Title: Retinal lipid changes at the end of hyperoxia in the mouse oxygen-induced retinopathy model, negative mode

Mouse pups were kept at 75% oxygen from postnatal day 7 to 12, the vaso-obliterative phase of the oxygen-induced retinopathy model. Their retinas were collected at postnatal day 12 and compared with those of age-matched pups raised in room air. Lipids were measured by negative-mode reverse-phase LC-MS.

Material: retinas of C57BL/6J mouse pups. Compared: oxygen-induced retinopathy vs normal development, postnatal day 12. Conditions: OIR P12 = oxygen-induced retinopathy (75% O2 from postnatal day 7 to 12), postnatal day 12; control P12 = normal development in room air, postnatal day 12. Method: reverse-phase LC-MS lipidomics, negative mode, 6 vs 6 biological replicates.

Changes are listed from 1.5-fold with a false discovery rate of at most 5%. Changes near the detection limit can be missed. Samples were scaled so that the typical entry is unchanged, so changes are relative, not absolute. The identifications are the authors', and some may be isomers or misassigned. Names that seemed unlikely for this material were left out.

Of 179 compounds tested, 2 were higher and 13 lower in “OIR P12” than in “control P12”.

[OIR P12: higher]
{"compound": "PE 16:1_18:1", "fold": "1.8-fold", "q": "2e-06"}
{"compound": "PI 18:0_20:3", "fold": "1.7-fold", "q": 0.0001}

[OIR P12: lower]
{"molecule": "PC 16:0_20:3", "fold": "2-fold", "q": 0.005}
{"molecule": "PC 18:1_18:2", "fold": "2-fold", "q": 0.02}
{"molecule": "PC 22:6_32:6", "fold": "1.8-fold", "q": "5e-05"}
{"molecule": "PE 18:2_22:6", "fold": "1.8-fold", "q": "7e-07"}
{"molecule": "PC 22:6_34:6", "fold": "1.8-fold", "q": 0.0001}
{"molecule": "PG 16:0_20:2", "fold": "1.7-fold", "q": "9e-05"}
{"molecule": "PC 20:4_34:6", "fold": "1.7-fold", "q": 0.0002}
{"molecule": "PC 22:6_34:5", "fold": "1.6-fold", "q": "2e-05"}
{"molecule": "PE 20:4_20:4", "fold": "1.6-fold", "q": "1e-06"}
{"molecule": "PE P-18:2/22:6", "fold": "1.6-fold", "q": "2e-06"}
{"molecule": "PC 18:2_20:4", "fold": "1.6-fold", "q": "8e-06"}
{"molecule": "FA 18:2", "fold": "1.5-fold", "q": 0.002}
{"molecule": "PC 16:0_34:6", "fold": "1.5-fold", "q": 0.0001}

Most differences are lower levels of polyunsaturated species after hyperoxia, including phosphatidylcholines that pair 22:6 with very-long-chain polyunsaturated chains. These very-long-chain species rise with age in normally developing retinas, so this part of the pattern is consistent with slowed retinal maturation. PI 18:0_20:3 is among the few species that are higher.